== Shoot polar metabolites of Lotus japonicus grown with 75 mM NaCl from germination versus no salt ==

Lotus japonicus Gifu plants were irrigated with nutrient solution containing 75 mM NaCl from germination and harvested after 28 days in a greenhouse, alongside unsalted plants. Whole shoots were extracted and their polar metabolites analysed by GC-TOF-MS. This was the highest dose of the scheme in which salt was present from the start.

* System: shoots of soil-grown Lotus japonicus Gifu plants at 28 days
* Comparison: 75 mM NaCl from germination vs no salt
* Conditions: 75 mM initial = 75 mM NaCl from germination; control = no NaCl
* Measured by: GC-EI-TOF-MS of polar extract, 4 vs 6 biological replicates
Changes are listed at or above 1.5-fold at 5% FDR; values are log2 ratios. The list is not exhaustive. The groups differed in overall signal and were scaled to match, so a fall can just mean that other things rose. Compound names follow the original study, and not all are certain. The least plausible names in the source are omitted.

Of 55 compounds compared, 5 were higher and 14 lower in “75 mM initial” than in “control”.

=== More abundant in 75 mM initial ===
* Proline  +4.4, 4/4 agree
* Pipecolic acid  +1.9, 4/4 agree
* Maltose  +1.5, 4/4 agree
* Oxalic acid  +1.2, 2/2 agree
* Serine  +1.2, 4/4 agree

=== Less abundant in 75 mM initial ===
* Malonic acid  -5.9, 4/4 agree
* Glutamine  -3.6, 3/3 agree
* Malic acid  -3.0, 4/4 agree
* Aspartic acid  -2.3, 3/3 agree
* Fumaric acid  -1.9, 4/4 agree
* Citric acid  -1.9, 4/4 agree
* Glutamic acid  -1.7, 4/4 agree
* Phosphate  -1.4, 4/4 agree
* Succinic acid  -1.2, 4/4 agree
* Glucose 6-phosphate  -1.0, 4/4 agree
* Threonic acid  -0.9, 4/4 agree
* Erythronic acid  -0.9, 4/4 agree
* Phenylalanine  -0.7, 4/4 agree
* Xylose  -0.6, 4/4 agree

Malonic acid is about 59-fold lower and glutamine nearly 12-fold lower, with malic, aspartic, fumaric, citric and glutamic acids also reduced. Proline rises more than 20-fold, accompanied by pipecolic acid, maltose, oxalic acid and serine.